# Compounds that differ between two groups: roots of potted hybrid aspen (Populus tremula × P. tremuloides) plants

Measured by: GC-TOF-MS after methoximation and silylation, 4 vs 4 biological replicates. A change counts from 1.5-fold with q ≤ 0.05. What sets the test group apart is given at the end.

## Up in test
metabolite	fold	replicates_agreeing
Galactinol	5.7×	4/4
Tryptophan	5.3×	4/4
Threonine	4.6×	4/4
Isoleucine	4.5×	4/4
Valine	4.1×	4/4
Asparagine	4.1×	4/4
Citrulline	3.2×	4/4
myo-Inositol	3.1×	4/4
Aspartic acid	3.1×	4/4
Glutamine	2.6×	4/4
Pyroglutamic acid	2.4×	4/4
Salicortin	2.4×	4/4
Proline	2.3×	4/4
GABA	1.7×	4/4

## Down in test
name	fold	replicates_agreeing
Tremulacin	5×	4/4
Fructose	4.3×	4/4
Glucose	4.3×	4/4
Glucose 6-phosphate	2.3×	4/4
Fructose 6-phosphate	2.2×	4/4
2-Oxoglutaric acid	2×	4/4
Ribose	1.9×	4/4
Malic acid	1.9×	4/4
Salicin	1.7×	4/4
Catechin	1.6×	4/4

The two groups: prolonged 150 mM NaCl vs water, prr7-5 RNAi line. This RNAi line of hybrid aspen (Populus tremula × P. tremuloides) has reduced expression of PSEUDO-RESPONSE REGULATOR 7a and 7b, daytime repressors within the circadian clock. Potted plants were brought step by step to 150 mM NaCl and held there, or were given water. Roots were harvested at the end of the treatment and profiled by gas chromatography–mass spectrometry.

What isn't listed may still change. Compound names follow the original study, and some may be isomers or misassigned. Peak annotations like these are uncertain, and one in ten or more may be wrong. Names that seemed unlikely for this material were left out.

Under salt, galactinol rises most, along with many amino acids such as tryptophan, threonine, isoleucine, valine, asparagine and proline. Glucose, fructose, their 6-phosphates, 2-oxoglutaric acid and malic acid are lower. The phenolic glycosides tremulacin and salicin are also lower.